Nicotiana tabacum roots: bio-organic plus chemical fertilizer versus chemical fertilizer alone (negative ion mode)

Tobacco was grown in rhizoboxes with mineral fertilizer alone or with an added bio-organic fertilizer, i.e. organic fertilizer amended with a pathogen-antagonistic Aspergillus strain from tobacco rhizosphere. Such amendments are used against continuous-cropping obstacles, the decline in yield and health when tobacco is grown repeatedly in the same soil. Washed roots were profiled by widely targeted LC-MS/MS.

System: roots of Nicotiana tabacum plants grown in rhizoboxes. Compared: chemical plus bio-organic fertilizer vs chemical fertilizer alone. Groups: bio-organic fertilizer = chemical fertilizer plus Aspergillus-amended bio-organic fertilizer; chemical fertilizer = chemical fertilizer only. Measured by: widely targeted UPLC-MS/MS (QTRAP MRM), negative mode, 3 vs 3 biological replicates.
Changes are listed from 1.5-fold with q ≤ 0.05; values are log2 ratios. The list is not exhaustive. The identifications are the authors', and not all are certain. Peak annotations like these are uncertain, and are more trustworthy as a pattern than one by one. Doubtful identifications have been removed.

Of 71 compounds compared, 11 were higher and 11 lower in “bio-organic fertilizer” than in “chemical fertilizer”.

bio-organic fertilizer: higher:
name,log2 fold change,same direction in,q
N-Caffeoylputrescine,+3.2,3/3,2e-05
cis-Aconitic acid,+3.1,3/3,8e-05
Citric acid,+2.4,3/3,8e-05
Phe-Val,+2.1,3/3,0.0005
2-Oxoglutaric acid,+1.6,3/3,0.0001
Ferulic acid (tentative),+1.0,3/3,0.007
Isochlorogenic acid B,+1.0,3/3,0.001
"3,5-Dicaffeoylquinic acid",+0.8,3/3,0.01
9-HODE,+0.7,3/3,0.001
Quinic acid,+0.7,3/3,0.02
3-Isopropylmalic acid (tentative),+0.6,3/3,0.02

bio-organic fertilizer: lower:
compound,log2 fold change,same direction in,q
Jasmonic acid,-1.7,3/3,8e-05
Tryptophan,-1.7,3/3,8e-05
Jasmonoylisoleucine,-1.5,3/3,0.0005
MGMG 18:2,-1.2,3/3,0.0002
Gluconic acid,-1.1,3/3,0.005
LPC 18:2 (tentative),-1.0,3/3,0.007
Glucose (tentative),-0.9,3/3,0.0009
Cryptochlorogenic acid,-0.9,3/3,0.05
Glucose 6-phosphate (tentative),-0.8,3/3,0.003
Galactinol,-0.7,3/3,0.006
N-Acetylglutamic acid,-0.7,3/3,0.03

Citric, cis-aconitic and 2-oxoglutaric acids rise together, as does the defence-related amide N-caffeoylputrescine, while jasmonic acid and jasmonoyl-isoleucine fall about threefold. Plain organic fertilizer produces much the same shift. Much of this change therefore reflects the organic amendment as a whole rather than the Aspergillus strain specifically.